# TG 16:0_18:2_20:4

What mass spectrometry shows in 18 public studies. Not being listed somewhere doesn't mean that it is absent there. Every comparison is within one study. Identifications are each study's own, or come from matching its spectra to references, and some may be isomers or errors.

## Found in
  liver (Mus musculus) — 4 studies
  blood plasma (Homo sapiens) — 3 studies
  blood serum (Homo sapiens) — 2 studies
  blood plasma (Mus musculus) — 2 studies
  coelomic fluid (Azumapecten farreri) — 1 study
  breast milk (Homo sapiens) — 1 study
  gingiva (Homo sapiens) — 1 study
  PANC-1 cells (Homo sapiens) — 1 study
  skin wound (Mus musculus) — 1 study
  skin (Mus musculus) — 1 study
  kidney (Mus musculus) — 1 study
  testis (Mus musculus) — 1 study
  liver (Sus scrofa) — 1 study

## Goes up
  liver of mice | methionine-choline deficient diet vs control diet | 6.6-fold (n=6)